**Serum short-chain fatty acids in tumour-bearing mice gavaged with a Lachnospiraceae bacterium**

Tumour-bearing mice in a clear cell renal cell carcinoma model were given either a live Lachnospiraceae bacterium or vehicle by oral gavage, and their serum was compared. In culture, this bacterium produces propionate. The study proposes that propionate suppresses tumour growth by lowering HOXD10 and activating JAK1–STAT1/2 signalling.

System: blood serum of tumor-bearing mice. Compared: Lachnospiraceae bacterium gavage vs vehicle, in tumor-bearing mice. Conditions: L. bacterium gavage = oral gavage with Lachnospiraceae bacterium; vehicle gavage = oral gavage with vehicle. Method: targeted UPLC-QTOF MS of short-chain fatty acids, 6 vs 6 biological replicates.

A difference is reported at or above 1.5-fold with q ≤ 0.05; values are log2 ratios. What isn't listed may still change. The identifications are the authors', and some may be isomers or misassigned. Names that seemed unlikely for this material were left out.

Of 7 compounds compared, 1 was higher and none lower in “L. bacterium gavage” than in “vehicle gavage”.

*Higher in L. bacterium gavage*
* Propionic acid: +0.8

Propionic acid rises, and the increase is moderate. This fits delivery of a propionate-producing bacterium. The size of the rise varies considerably between treated mice.